1-O-Cinnamoyl-beta-D-glucose

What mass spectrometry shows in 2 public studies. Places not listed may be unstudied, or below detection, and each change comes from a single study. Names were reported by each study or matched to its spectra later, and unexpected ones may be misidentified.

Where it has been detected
fruit (Fragaria x ananassa) — 1 study
fruit (Fragaria × ananassa) — 1 study

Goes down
FaCMT3 mutant vs wild type, full red fruit — fruit of cultivated strawberry (Fragaria x ananassa 'Benihoppe') — 1.6× (n=3)
white vs full red stage, FaCMT3 mutant fruit — fruit of cultivated strawberry (Fragaria x ananassa 'Benihoppe') — 5.1× (n=6)